Positive-mode LC-MS metabolite survey of mouse blood plasma from control, MPTP and exercised mice

Blood plasma from ICR mice, including healthy controls, mice treated with the neurotoxin MPTP to model Parkinson's disease and MPTP mice that underwent long-term aerobic exercise, was analysed by untargeted LC-MS in positive ion mode. MPTP selectively kills dopaminergic neurons, causing motor and cognitive deficits. The study explored whether exercise eases these deficits by changing the gut microbiota and the metabolites it contributes to the blood.

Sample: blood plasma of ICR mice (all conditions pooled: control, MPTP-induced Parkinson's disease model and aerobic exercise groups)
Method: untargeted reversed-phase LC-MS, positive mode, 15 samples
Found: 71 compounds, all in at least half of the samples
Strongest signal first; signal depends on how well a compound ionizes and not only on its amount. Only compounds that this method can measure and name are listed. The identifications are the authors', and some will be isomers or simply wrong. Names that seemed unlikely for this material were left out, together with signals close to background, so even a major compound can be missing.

LPC 16:0
LPC 18:2
LPC 22:6
Phenylalanine
LPC 20:4
Valine
LPC 20:3
Methionine
CAR 2:0
Choline
Creatine
Betaine
Carnitine
Lysine
Arginine
LPC 20:1
Tyrosine
Proline
LPC 20:5
Glutamine
Nicotinamide
LPC 15:0
LPC O-18:1
LPC 22:5
CAR 16:0
S1P
CAR 18:1
Hippuric acid
Indolelactic acid
N1-Methyl-4-pyridone-3-carboxamide
Threonine
LPC 17:0
LPE 22:5
LPC 22:4
Serotonin
CAR 3:0
Thymidine
LPC O-18:0
Ornithine
Glutamic acid
CAR 16:1
Kynurenine
CAR 18:0
Asparagine
Indole-3-acetic acid
Corticosterone
CAR 6:0
LPE 18:1
Creatinine
Equol
Kynurenic acid
Hydroxyproline
CAR 20:4
1-Methylhistidine
2-Aminoadipic acid
Acetylglycine
SDMA
CAR 10:1
Biliverdin
Riboflavin
CAR 10:0
Cytidine
Thiamine
Pro-Hyp
CAR 12:1
LPC 14:0
Glycerol 3-phosphate
CAR 18:2
Retinol
Palmitoylethanolamide
N-Acetylaspartic acid

Lysophosphatidylcholines, led by LPC 16:0 and LPC 18:2, top the list, followed by amino acids, acetylcarnitine and other acylcarnitines, choline, betaine and creatine. Several microbe-related compounds are detected, including hippuric acid, indole-3-acetic acid and equol, a gut bacterial product of dietary soy isoflavones.